Glu-Pro

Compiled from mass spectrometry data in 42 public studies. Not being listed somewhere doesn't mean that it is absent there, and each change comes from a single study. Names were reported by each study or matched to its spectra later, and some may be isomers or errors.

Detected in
- feces (Mus musculus) | 7 studies
- feces (Homo sapiens) | 5 studies
- rumen fluid (Bos taurus) | 2 studies
- liver (Mus musculus) | 2 studies
- intestinal contents (Mus musculus) | 2 studies
- whole larva (Bombyx mori) | 1 study
- rumen fluid (Bos grunniens) | 1 study
- jejunum (Bos grunniens) | 1 study
- jejunum (Bos grunniens with Escherichia coli) | 1 study
- jejunum (Bos grunniens with Escherichia coli with Pediococcus pentosaceus) | 1 study
- feces (Bos taurus) | 1 study
- liver (Capra hircus) | 1 study
- feces (Capra hircus) | 1 study
- antler tip mesenchyme (Cervus nippon) | 1 study
- seed (Chenopodium album) | 1 study
- seed (Chenopodium quinoa) | 1 study
- hindgut (Cyprinus carpio) | 1 study
- hindgut (Cyprinus carpio with Aeromonas hydrophila) | 1 study
- colon (Homo sapiens) | 1 study
- A2780/DDP cells (Homo sapiens) | 1 study
- intestinal contents (Micropterus salmoides) | 1 study
- colon (Mus musculus) | 1 study
- colonic contents (Mus musculus) | 1 study
- cecal content (Mus musculus) | 1 study
- intestinal contents (Mus musculus with Escherichia coli) | 1 study
- NIH-3T3 cells (Mus musculus) | 1 study
- colon contents (Mus musculus) | 1 study
- cultured cells (Streptomyces ambofaciens) | 1 study
- cultured cells (Streptomyces coelicolor) | 1 study
- blood serum (Sus scrofa) | 1 study

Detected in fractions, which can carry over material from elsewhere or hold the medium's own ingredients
- cell suspension culture, soluble fraction (Arabidopsis thaliana) | 1 study
- cultured cells, culture medium (Bacillus sp. HC-1) | 1 study
- cultured cells, culture medium (Gordonia sp. HAEJ-1) | 1 study
- cultured cells, culture medium (Leucobacter sp. HA-1 with Bacillus sp. HC-1) | 1 study
- cultured cells, culture medium (Leucobacter sp. HA-1 with Gordonia sp. HAEJ-1) | 1 study

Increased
- LB broth culture supernatant for Sphingomonas paucimobilis | Sphingomonas paucimobilis-conditioned vs uninoculated LB medium | 2-fold (n=3)

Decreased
- feces of male C57BL/6J mice | cefaclor exposure vs no antibiotic | 1.7-fold (n=10)
- magnet-purified trophozoite-stage Plasmodium falciparum 3D7-infected human red blood cells | dihydroartemisinin vs DMSO, 60 min | 3.2-fold (n=4)
- magnet-purified trophozoite-stage Plasmodium falciparum 3D7-infected human red blood cells | dihydroartemisinin vs DMSO, 120 min | 9.8-fold (n=6)
- magnet-purified trophozoite-stage Plasmodium falciparum 3D7-infected human red blood cells | NITD246 vs DMSO, 120 min | 2.6-fold (n=5)